Metabolites in tufted vetch (Vicia cracca) leaves from a grassland biodiversity experiment

Leaves of tufted vetch, a climbing legume of meadows, were harvested at peak biomass in May from plots of a long-running grassland experiment near Jena, Germany, in which plots were sown with different numbers of species. Frozen, freeze-dried leaves were extracted with aqueous methanol and acetate buffer. The extracts were analysed by untargeted positive-mode liquid chromatography–mass spectrometry. Plots of different species richness are pooled.

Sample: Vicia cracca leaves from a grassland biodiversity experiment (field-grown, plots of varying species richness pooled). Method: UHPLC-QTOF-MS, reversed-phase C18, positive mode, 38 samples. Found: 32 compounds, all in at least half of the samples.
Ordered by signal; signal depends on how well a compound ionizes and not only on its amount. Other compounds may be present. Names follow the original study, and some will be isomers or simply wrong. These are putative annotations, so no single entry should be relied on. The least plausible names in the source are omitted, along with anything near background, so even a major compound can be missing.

molecule,detected in
Glutamic acid,38/38
Tyrosine,38/38
LPE 18:2,38/38
LPC 16:0,38/38
Adenine,36/38
13-HOTrE,38/38
LPC 18:3,38/38
Chrysoeriol,38/38
LPE 16:0,38/38
LPE 18:3,38/38
Luteolin 7-glucoside,38/38
Aspartic acid,38/38
p-Coumaroylputrescine,29/38
Glutamine,32/38
Arginine,38/38
"13-Oxo-9,11,15-octadecatrienoic acid",38/38
Quercitrin,38/38
Pantothenic acid,38/38
Ferulic acid,37/38
Roseoside,38/38
MGMG 18:2,31/38
LPE 18:0,38/38
gamma-Glu-Leu,26/38
LPE 18:1,38/38
3-O-Feruloylquinic acid,31/38
Pyridoxine,34/38
Ile-Pro,35/38
gamma-Glu-Val,38/38
Ser-Ile,30/38
Leu-Val,29/38
Sinapoyl glucoside,22/38
Leu-Leu,26/38

Amino acids (glutamic acid, tyrosine) and lysophospholipids share the top of the list with adenine and the oxylipin 13-HOTrE. The flavone chrysoeriol, luteolin 7-glucoside and the flavonol glycoside quercitrin are the main named flavonoids.